PI 38:4

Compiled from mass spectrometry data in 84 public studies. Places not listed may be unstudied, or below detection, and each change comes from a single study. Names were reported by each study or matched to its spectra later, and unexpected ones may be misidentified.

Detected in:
- blood plasma (Homo sapiens) — 11 studies
- heart (Mus musculus) — 5 studies
- liver (Mus musculus) — 5 studies
- blood serum (Mus musculus) — 4 studies
- blood serum (Homo sapiens) — 3 studies
- A549 cells (Homo sapiens) — 2 studies
- feces (Mus musculus) — 2 studies
- blood plasma (Mus musculus) — 2 studies
- blood plasma (Rattus norvegicus) — 2 studies
- blood serum (Rattus norvegicus) — 2 studies
- skin (Anas platyrhynchos) — 1 study
- whole body (Anopheles coluzzii with Plasmodium falciparum) — 1 study
- milk (Bos grunniens) — 1 study
- blood serum (Bos taurus) — 1 study
- milk (Bos taurus) — 1 study
- mammary epithelial cells (Bos taurus) — 1 study
- milk (Bubalus bubalis) — 1 study
- milk (Camelus bactrianus) — 1 study
- blood serum (Canis lupus familiaris) — 1 study
- semen (Capra hircus) — 1 study
- milk (Capra hircus) — 1 study
- milk (Equus asinus) — 1 study
- milk (Equus caballus) — 1 study
- blood plasma (Gadus morhua) — 1 study
- seminal plasma (Gallus gallus) — 1 study
- foreskin fibroblasts (Homo sapiens) — 1 study
- HL-60 cells (Homo sapiens) — 1 study
- MDA-MB-468 cells (Homo sapiens) — 1 study
- Huh7 cells (Homo sapiens) — 1 study
- skeletal muscle (Homo sapiens) — 1 study
- iPSC-derived brain organoids (Homo sapiens) — 1 study
- heart left ventricle (Homo sapiens) — 1 study
- blood (Homo sapiens) — 1 study
- seminal plasma (Homo sapiens) — 1 study
- A549 cells (Homo sapiens with Alphainfluenzavirus influenzae) — 1 study
- breast milk (Homo sapiens) — 1 study
- colorectal cancer organoids (Homo sapiens) — 1 study
- meningioma (Homo sapiens) — 1 study
- semen (Homo sapiens) — 1 study
- THP-1 macrophages (Homo sapiens) — 1 study
- milk (Homo sapiens) — 1 study
- brain organoids (Homo sapiens) — 1 study
- regulatory T cells (Homo sapiens) — 1 study
- OVCAR-8 cells (Homo sapiens) — 1 study
- corpus callosum (Homo sapiens) — 1 study
- monocyte-derived macrophages (Homo sapiens with Mycobacterium tuberculosis) — 1 study
- gastrocnemius muscle (Mus musculus) — 1 study
- cecal contents (Mus musculus) — 1 study
- 4T1 tumor (Mus musculus) — 1 study
- C2C12 cells (Mus musculus) — 1 study
- hepatocytes (Mus musculus) — 1 study
- intestinal contents (Mus musculus) — 1 study
- intestinal contents (Mus musculus with Escherichia coli) — 1 study
- inner ear (Mus musculus) — 1 study
- brown adipose tissue (Mus musculus) — 1 study
- trigeminal nerve (Mus musculus) — 1 study
- cerebral cortex (Mus musculus) — 1 study
- alveolar macrophages (Mus musculus) — 1 study
- ovary (Mytilus edulis) — 1 study
- testis (Mytilus edulis) — 1 study
- longissimus dorsi muscle (Ovis aries) — 1 study
- milk (Ovis aries) — 1 study
- intestine (Seriola dumerili) — 1 study
- blood serum (Sus scrofa) — 1 study
- oocytes (Sus scrofa) — 1 study
- milk (Sus scrofa) — 1 study

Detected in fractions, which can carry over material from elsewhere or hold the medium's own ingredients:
- liver, microsomes (Gadus morhua) — 1 study
- glioblastoma stem cells, culture medium (Homo sapiens) — 1 study
- glioblastoma stem cells, culture medium (Homo sapiens with Rattus norvegicus) — 1 study
- hepatocytes, lipid droplets (Mus musculus) — 1 study
- brain organoids, culture medium (Rattus norvegicus) — 1 study
- SK-N-SH cells, virions (Tick-borne encephalitis virus with Homo sapiens) — 1 study

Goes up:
- MMD re-expression vs empty vector, both in MMD knockout — human OVCAR-8 ovarian carcinoma cells — 4.3x (n=3)

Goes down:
- hepatocyte PGC-1α4 overexpression vs Alb-Cre control, females on MASLD diet — liver of female mice fed a high-fat, high-fructose, cholesterol-rich diet — 1.6x (n=10)
- hepatocyte PGC-1α4 overexpression vs Alb-Cre control, males on MASLD diet — liver of male mice fed a high-fat, high-fructose, cholesterol-rich diet — 1.5x (n=11)
- MMD knockout (empty vector) vs non-targeting control — human OVCAR-8 ovarian carcinoma cells — 2.5x (n=3)
- MBOAT7 sgRNA vs non-targeting sgRNA, both with empty vector — human OVCAR-8 ovarian carcinoma cells — 2.1x (n=3)
- MBOAT7 sgRNA vs non-targeting sgRNA, both with MMD overexpression — human OVCAR-8 ovarian carcinoma cells — 2x (n=3)
- MBOAT7 sgRNA vs non-targeting sgRNA, both in non-targeting control background — human OVCAR-8 ovarian carcinoma cells — 2.2x (n=3)